**Fatty acids, eicosanoids and phospholipids in LPS-stimulated mouse macrophages (reverse-phase, negative ion mode)**

Mouse macrophages were kept in control medium for a day and then stimulated for 24 hours with lipopolysaccharide (LPS), a bacterial cell-wall component that triggers inflammatory activation through Toll-like receptor 4. They served as the comparison group in a study of TGF-β effects on macrophage metabolism. Non-polar extracts were separated by reverse-phase chromatography and measured in negative ion mode.

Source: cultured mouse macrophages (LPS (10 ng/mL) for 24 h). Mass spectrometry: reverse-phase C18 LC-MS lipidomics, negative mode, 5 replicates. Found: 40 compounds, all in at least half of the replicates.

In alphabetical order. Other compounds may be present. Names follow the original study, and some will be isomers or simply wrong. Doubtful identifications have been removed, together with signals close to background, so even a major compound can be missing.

* 15-HETE
* Arachidonic acid
* Dihomo-gamma-linolenic acid
* Docosapentaenoic acid
* FA 22:5
* LPE 16:1
* LPE 18:1
* LPE 18:2
* LPE 20:4
* LPE 22:4
* LPE 22:5
* LPE 22:6
* LPI 18:0
* LPI 18:1
* Oleic acid
* Palmitic acid
* PE 16:0_16:0
* PE 16:1_18:1
* PE 16:1_20:4
* PE 18:1_20:4
* PE 18:1_20:5
* PE 18:2_18:2
* PE P-18:0_16:1
* PG 16:0_16:0
* PG 16:0_16:1
* PG 16:0_18:1
* PG 16:1_18:1
* PG 18:1_18:1
* PG 18:1_18:2
* PGF2a or PGF2b
* PI 18:1_18:2
* PI 18:1_20:3
* PI 18:1_20:4
* Prostaglandin E2
* PS 16:0_18:1
* PS 16:0_20:4
* PS 18:1_18:1
* Stearic acid
* TXB2
* Vaccenic acid

Prostaglandin E2, thromboxane B2, a PGF2 isomer and 15-HETE were detected. These arachidonic-acid products are typical of LPS-activated macrophages, and free arachidonic acid is also on the list. The other entries are free fatty acids and glycerophospholipids, namely PE, PG, PI and PS, with lyso forms of PE and PI.